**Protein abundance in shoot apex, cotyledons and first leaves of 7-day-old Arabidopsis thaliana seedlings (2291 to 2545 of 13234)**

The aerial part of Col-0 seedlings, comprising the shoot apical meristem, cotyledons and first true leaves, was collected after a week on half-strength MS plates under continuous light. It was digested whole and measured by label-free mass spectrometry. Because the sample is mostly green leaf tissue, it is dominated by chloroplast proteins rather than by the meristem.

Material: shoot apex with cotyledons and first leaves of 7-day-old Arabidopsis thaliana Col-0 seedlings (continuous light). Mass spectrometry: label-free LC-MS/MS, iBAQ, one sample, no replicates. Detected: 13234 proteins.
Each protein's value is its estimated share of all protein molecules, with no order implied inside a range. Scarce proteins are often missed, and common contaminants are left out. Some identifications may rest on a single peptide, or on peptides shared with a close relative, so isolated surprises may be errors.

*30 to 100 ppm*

| gene | description |
| --- | --- |
| AAP19-1 | AP-1 complex subunit sigma-1 |
| AAPT2 | Choline/ethanolaminephosphotransferase 2 |
| AATP2 | ADP,ATP carrier protein 2, chloroplastic |
| ABC1K8 | Protein ACTIVITY OF BC1 COMPLEX KINASE 8, chloroplastic |
| ACA4 | Calcium-transporting ATPase 4, plasma membrane-type |
| AGAL3 | Alpha-galactosidase 3 |
| AGO1 | Protein argonaute 1 |
| AGO4 | Protein argonaute 4 |
| AHA2 | ATPase 2, plasma membrane-type |
| ALY3 | THO complex subunit 4C |
| AP1M2 | AP-1 complex subunit mu-2 |
| ARAC5 | Rac-like GTP-binding protein ARAC5 |
| ARASP2 | Probable membrane metalloprotease ARASP2, chloroplastic |
| ARF3 | ADP-ribosylation factor 3 |
| ARGAH2 | Arginase 2, chloroplastic/mitochondrial |
| ARP7 | Actin-related protein 7 |
| At1g04350 | 1-aminocyclopropane-1-carboxylate oxidase homolog 6 |
| At1g04430 | Probable methyltransferase PMT8 |
| At1g06650 | 1-aminocyclopropane-1-carboxylate oxidase homolog 3 |
| At1g06760 | Histone H1.1 |
| At1g09490 | NAD-dependent epimerase/dehydratase domain-containing protein |
| At1g13820 | Alpha/beta-Hydrolases superfamily protein |
| At1g16790 | At1g16790 |
| At1g21670 | (thale cress) hypothetical protein |
| At1g26550 | Peptidyl-prolyl cis-trans isomerase |
| At1g28350 | Tyrosine--tRNA ligase 2, cytoplasmic |
| At1g29370 | GBF-interacting protein 1 N-terminal domain-containing protein |
| At1g29700 | (thale cress) hypothetical protein |
| At1g44835 | YbaK/aminoacyl-tRNA synthetase-associated domain-containing protein |
| At1g52600 | Signal peptidase complex catalytic subunit SEC11 |
| At1g60420 | Probable nucleoredoxin 1 |
| At1g63610 | Uncharacterized protein |
| At1g65010 | Putative WEB family protein At1g65010, chloroplastic |
| AT1G70200 |  |
| At1g71480 | Nuclear transport factor 2 (NTF2) family protein |
| At1g78140 | Uncharacterized methyltransferase At1g78140, chloroplastic |
| At2g21385 | Uncharacterized protein |
| At2g24280 | Alpha/beta-Hydrolases superfamily protein |
| At2g33220 | NADH dehydrogenase [ubiquinone] 1 alpha subcomplex subunit 13-B |
| At2g35450 | Uncharacterized protein At2g35450 |
| At2g35605 | (thale cress) hypothetical protein |
| At2g35820 | Uncharacterized protein At2g35820 |
| At2g37240 | Thioredoxin-like protein AAED1, chloroplastic |
| At2g39190 | ABC1 atypical kinase-like domain-containing protein |
| At2g39960 | Signal peptidase complex subunit 2 |
| At3g04650 | AT3g04650/F7O18_13 |
| At3g04780 | PITH domain-containing protein At3g04780 |
| At3g07460 | Transmembrane protein |
| At3g07670 | Rubisco methyltransferase family protein |
| AT3G07720 |  |
| AT3G11070 |  |
| At3g14560 | AT3g14560/MIE1_6 |
| At3g15450 | Aluminum induced protein with YGL and LRDR motifs |
| At3g19000 | 2-oxoglutarate (2OG) and Fe(II)-dependent oxygenase superfamily protein |
| At3g20670 | Probable histone H2A.2 |
| At3g28460 | Methyltransferase |
| At3g46100 | Histidine--tRNA ligase, chloroplastic/mitochondrial |
| At3g47560 | Alpha/beta-Hydrolases superfamily protein |
| At3g50270 | HXXXD-type acyl-transferase family protein |
| At3g52990 | Pyruvate kinase |
| At3g53180 | Nodulin / glutamate-ammonia ligase-like protein |
| At3g53970 | Probable proteasome inhibitor |
| At4g01037 | Protein WHAT'S THIS FACTOR 1 homolog, chloroplastic |
| At4g01883 | Coenzyme Q-binding protein COQ10 START domain-containing protein |
| At4g02340 | soluble epoxide hydrolase |
| At4g08520 | Coatomer subunit zeta-3 |
| AT4G17720 |  |
| AT4G23820 |  |
| At4g27585 | Band 7 domain-containing protein |
| At4g30310 | FGGY carbohydrate kinase domain-containing protein |
| At4g33360 | Uncharacterized protein At4g33360 |
| At4g35785 | RNA-binding (RRM/RBD/RNP motifs) family protein |
| At4g36750 | Probable NAD(P)H dehydrogenase (quinone) FQR1-like 2 |
| At4g38225 | Glycerol kinase |
| At5g02050 | At5g02050 |
| At5g03345 | Membrane magnesium transporter |
| At5g04600 | (thale cress) hypothetical protein |
| At5g04710 | aspartyl aminopeptidase |
| At5g05670 | Signal recognition particle receptor subunit beta |
| At5g11340 | Acyl-CoA N-acyltransferases (NAT) superfamily protein |
| At5g11680 | Classical AGP protein |
| At5g13140 | Pollen Ole e 1 allergen and extensin family protein |
| At5g16010 | 3-oxo-5-alpha-steroid 4-dehydrogenase family protein |
| At5g16590 | Probable inactive receptor kinase At5g16590 |
| At5g17670 | GPI inositol-deacylase |
| At5g19485 | Translation initiation factor eIF2B subunit gamma |
| At5g27450 | Mevalonate kinase |
| At5g38520 | AB hydrolase-1 domain-containing protein |
| At5g42770 | (thale cress) hypothetical protein |
| At5g44720 | (thale cress) hypothetical protein |
| At5g48960 | HAD-superfamily hydrolase, subfamily IG, 5'-nucleotidase |
| At5g52190 | At5g52190 |
| At5g57170 | L-dopachrome isomerase |
| At5g58030 | Trafficking protein particle complex subunit |
| At5g62140 | Uncharacterized protein At5g62140 |
| AT5G63620 |  |
| At5g66420 | AT5g66420/K1F13_7 |
| ATARFC1 |  |
| ATJ2 | Chaperone protein dnaJ 2 |
| ATP4 | ATP synthase protein MI25 |
| ATTI6 | Defensin-like protein 197 |
| AXS1 | UDP-D-apiose/UDP-D-xylose synthase 1 |
| BAM2 | Beta-amylase 2, chloroplastic |
| BGLU42 | Beta-glucosidase 42 |
| BPA1 | Binding partner of ACD11 1 |
| BRN1 | RNA-binding protein BRN1 |
| BXL6 | Probable beta-D-xylosidase 6 |
| CATHB3 | Cathepsin B-like protease 3 |
| CB5-A | Cytochrome b5 isoform A |
| CDC25 | Dual specificity phosphatase Cdc25 |
| CDI | Protein CDI |
| CDKA-1 | Cyclin-dependent kinase A-1 |
| CHLG | Chlorophyll synthase, chloroplastic |
| CIPK26 | CBL-interacting serine/threonine-protein kinase 26 |
| CML20 | Probable calcium-binding protein CML20 |
| CPK11 | Calcium-dependent protein kinase 11 |
| CSD2 | Superoxide dismutase [Cu-Zn] 2, chloroplastic |
| CSN3 | COP9 signalosome complex subunit 3 |
| CSY2 | Citrate synthase 2, peroxisomal |
| CTPA2 | Carboxyl-terminal-processing peptidase 2, chloroplastic |
| CXXS1 | Thioredoxin-like protein CXXS1 |
| CYP18-1 | Peptidyl-prolyl cis-trans isomerase CYP18-1 |
| CYP51G1 | Sterol 14-demethylase |
| CYP72A11 | Cytochrome P450 72A11 |
| CYP79F1 | Dihomomethionine N-hydroxylase |
| CYP98A3 | Cytochrome P450 98A3 |
| DDB1A | DNA damage-binding protein 1a |
| DRT102 | DNA damage-repair/toleration protein DRT102 |
| ECA1 | Calcium-transporting ATPase 1, endoplasmic reticulum-type |
| ECH2 | Enoyl-CoA hydratase 2, peroxisomal |
| ECI2 | Enoyl-CoA delta isomerase 2, peroxisomal |
| EGY1 | Probable zinc metalloprotease EGY1, chloroplastic |
| EIF(ISO)4G2 | Eukaryotic translation initiation factor isoform 4G-2 |
| EIF2A | Eukaryotic translation initiation factor 2 subunit alpha |
| emb2742 |  |
| ERDJ2A | DnaJ protein ERDJ2A |
| EXL3 | Protein EXORDIUM-like 3 |
| EXPA3 | Expansin-A3 |
| FAX1 | Protein FATTY ACID EXPORT 1, chloroplastic |
| FBA4 | Fructose-bisphosphate aldolase 4, cytosolic |
| FKBP17-1 | Peptidyl-prolyl cis-trans isomerase FKBP17-1, chloroplastic |
| FTIP4 | FT-interacting protein 4 |
| FTSH4 | ATP-dependent zinc metalloprotease FTSH 4, mitochondrial |
| FTSHI2 | Probable inactive ATP-dependent zinc metalloprotease FTSHI 2, chloroplastic |
| G6PD2 | Glucose-6-phosphate 1-dehydrogenase 2, chloroplastic |
| GGAT2 | Glutamate--glyoxylate aminotransferase 2 |
| GLN1-1 | Glutamine synthetase cytosolic isozyme 1-1 |
| GNAT7 | GCN5-related N-acetyltransferase 7, chloroplastic |
| GPP2 | (DL)-glycerol-3-phosphatase 2 |
| HIPP27 | Heavy metal-associated isoprenylated plant protein 27 |
| HIR4 | Hypersensitive-induced response protein 4 |
| HISN3 | 1-(5-phosphoribosyl)-5-[(5-phosphoribosylamino)methylideneamino] imidazole-4-carboxamide isomerase HISN3, chloroplastic |
| HIT4 | Protein HEAT INTOLERANT 4 |
| HMGB2 | High mobility group B protein 2 |
| HSP70-2 | Heat shock 70 kDa protein 2 |
| IDH6 | Isocitrate dehydrogenase [NAD] catalytic subunit 6, mitochondrial |
| IGPS | Indole-3-glycerol phosphate synthase, chloroplastic |
| ILA | Protein ILITYHIA |
| IPP1 | Isopentenyl-diphosphate Delta-isomerase I, chloroplastic |
| ISE2 | DExH-box ATP-dependent RNA helicase DExH15 chloroplastic |
| ITPK1 | Inositol-tetrakisphosphate 1-kinase 1 |
| JMJ30 | Lysine-specific demethylase JMJ30 |
| KCS19 | 3-ketoacyl-CoA synthase 19 |
| KLCR1 | Protein KINESIN LIGHT CHAIN-RELATED 1 |
| LACS6 | Long chain acyl-CoA synthetase 6, peroxisomal |
| LESV | Protein LIKE EARLY STARVATION, chloroplastic |
| LSM7 | Sm-like protein LSM7 |
| MES3 | Methylesterase 3 |
| MOS11 | Protein MODIFIER OF SNC1 11 |
| MPPalpha2 | Probable mitochondrial-processing peptidase subunit alpha-2, chloroplastic/mitochondrial |
| MTN1 | 5'-methylthioadenosine nucleosidase |
| NADP-ME4 | NADP-dependent malic enzyme 4, chloroplastic |
| NAP1;3 | Nucleosome assembly protein 1;3 |
| NAS4 | Probable nicotianamine synthase 4 |
| NBP35 | Cytosolic Fe-S cluster assembly factor NBP35 |
| NCA1 | Protein NCA1 |
| NDC1 | Alternative NAD(P)H-ubiquinone oxidoreductase C1, chloroplastic/mitochondrial |
| NEET | CDGSH iron-sulfur domain-containing protein NEET |
| NHL3 | NDR1/HIN1-like protein 3 |
| NOA1 | NO-associated protein 1, chloroplastic/mitochondrial |
| OBGL | GTP-binding protein OBGC, chloroplastic |
| OEP80 | Outer envelope protein 80, chloroplastic |
| ORLIKE | Protein ORANGE-LIKE, chloroplastic |
| P4H4 | Probable prolyl 4-hydroxylase 4 |
| PABN1 | Polyadenylate-binding protein 1 |
| PAE3 | Pectin acetylesterase 3 |
| PAF2 | Proteasome subunit alpha type-1-B |
| PAS2 | Very-long-chain (3R)-3-hydroxyacyl-CoA dehydratase PASTICCINO 2 |
| PDIL2-2 | Protein disulfide-isomerase like 2-2 |
| PDIL5-3 | Protein disulfide-isomerase 5-3 |
| PDK | [Pyruvate dehydrogenase (acetyl-transferring)] kinase, mitochondrial |
| PER34 | Peroxidase 34 |
| PEX14 | Peroxisomal membrane protein PEX14 |
| PEX7 | Peroxisome biogenesis protein 7 |
| PK | Pyridoxal kinase |
| PME44 | Probable pectinesterase/pectinesterase inhibitor 44 |
| PMI1 | Protein PLASTID MOVEMENT IMPAIRED 1 |
| PMK | Phosphomevalonate kinase, peroxisomal |
| PMRT15 | Protein arginine N-methyltransferase 1.5 |
| PP2AA3 | Serine/threonine-protein phosphatase 2A 65 kDa regulatory subunit A gamma isoform |
| PPD2 | PsbP domain-containing protein 2, chloroplastic |
| PPDK | Pyruvate, phosphate dikinase 1, chloroplastic |
| PRA1B4 | PRA1 family protein B4 |
| PRF5 | Profilin-5 |
| PRMT13 | Probable histone-arginine methyltransferase 1.3 |
| PSA2 | Protein PHOTOSYSTEM I ASSEMBLY 2, chloroplastic |
| PTAC3 |  |
| PVA12 | Vesicle-associated protein 1-2 |
| PYRD | Dihydroorotate dehydrogenase (quinone), mitochondrial |
| RABA1B | Ras-related protein RABA1b |
| RABA2C | Ras-related protein RABA2c |
| RH26 | DEAD-box ATP-dependent RNA helicase 26 |
| RH35 | DEAD-box ATP-dependent RNA helicase 35 |
| RH39 | DEAD-box ATP-dependent RNA helicase 39 |
| RH6 | DEAD-box ATP-dependent RNA helicase 6 |
| RH8 | DEAD-box ATP-dependent RNA helicase 8 |
| RPL10AB | Large ribosomal subunit protein uL1y |
| RPL17A | Large ribosomal subunit protein uL22z |
| RPL18AD | Large ribosomal subunit protein eL20w |
| RPL26B | Large ribosomal subunit protein uL24y |
| RPN5A | 26S proteasome non-ATPase regulatory subunit 12 homolog A |
| RTNLB4 | Reticulon-like protein B4 |
| S-ACP-DES1 | Stearoyl-[acyl-carrier-protein] 9-desaturase 1, chloroplastic |
| SDR | Tropinone reductase homolog At2g29360 |
| SEC221 | 25.3 kDa vesicle transport protein SEC22-1 |
| SEC24B | Protein transport protein SEC24 B |
| SECE1 | Preprotein translocase subunit SECE1 |
| SH3P2 | SH3 domain-containing protein 2 |
| SKP1B | SKP1-like protein 1B |
| SOT17 | Cytosolic sulfotransferase 17 |
| SQD2 | Sulfoquinovosyl transferase SQD2 |
| SS3 | Starch synthase 3, chloroplastic/amyloplastic |
| SSL10 | Protein STRICTOSIDINE SYNTHASE-LIKE 10 |
| STT3A | Dolichyl-diphosphooligosaccharide--protein glycosyltransferase subunit STT3A |
| TET6 | Tetraspanin-6 |
| THA2 | Probable low-specificity L-threonine aldolase 2 |
| TIC20-II | Protein TIC 20-II, chloroplastic |
| TIF3D1 | Eukaryotic translation initiation factor 3 subunit D |
| TIM22-2 | Chloroplastic import inner membrane translocase subunit TIM22-2 |
| TIM23-2 | Mitochondrial import inner membrane translocase subunit TIM23-2 |
| TIM44-2 | Mitochondrial import inner membrane translocase subunit TIM44-2 |
| U2A' | U2 small nuclear ribonucleoprotein A' |
| UBA2C | UBP1-associated protein 2C |
| UBC27 | Ubiquitin-conjugating enzyme E2 27 |
| UBP14 | Ubiquitin carboxyl-terminal hydrolase 14 |
| UBP1B | Oligouridylate-binding protein 1B |
| UGLYAH | (S)-ureidoglycine aminohydrolase |
| UGT71B1 | UDP-glycosyltransferase 71B1 |
| UREG | Urease accessory protein G |
| UXS1 | UDP-glucuronic acid decarboxylase 1 |
| UXS2 | UDP-glucuronic acid decarboxylase 2 |
| VLN3 | Villin-3 |
| VLN4 | Villin-4 |
| VTE1 | Tocopherol cyclase, chloroplastic |
| YKT61 | VAMP-like protein YKT61 |